**Fecal bile acids in human infants with impaired hepatic function compared with healthy infants**

Stool was collected from infants at a children's hospital in Shanghai, and a targeted panel of primary, secondary and conjugated bile acids was quantified per gram of freeze-dried feces. The impaired hepatic function group had raised liver aminotransferases (AST and ALT) but normal total and direct bilirubin, so these infants were not jaundiced. They served as a disease control alongside healthy infants in a wider study of infantile cholestatic jaundice. Fecal bile acids reflect both what the liver secretes and how gut bacteria deconjugate and modify them.

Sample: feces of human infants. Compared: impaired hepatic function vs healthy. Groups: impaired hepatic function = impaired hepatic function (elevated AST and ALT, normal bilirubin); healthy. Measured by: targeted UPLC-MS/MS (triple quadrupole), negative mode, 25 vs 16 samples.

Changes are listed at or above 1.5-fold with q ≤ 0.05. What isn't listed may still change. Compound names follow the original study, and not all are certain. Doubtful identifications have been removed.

Of 36 compounds compared, none was higher and 1 lower in “impaired hepatic function” than in “healthy”.

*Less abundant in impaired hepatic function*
• Ursocholic acid	7.2×, 21/21 agree, q=0.01

Ursocholic acid, the 7β-epimer of cholic acid, is 7.2-fold lower in infants with impaired hepatic function than in healthy infants. It arises mainly when gut bacteria epimerize cholic acid at the 7-hydroxyl. The lower level is not uniform: some infants with impaired hepatic function look like the healthy infants, so it is a group-level shift and not a consistent marker.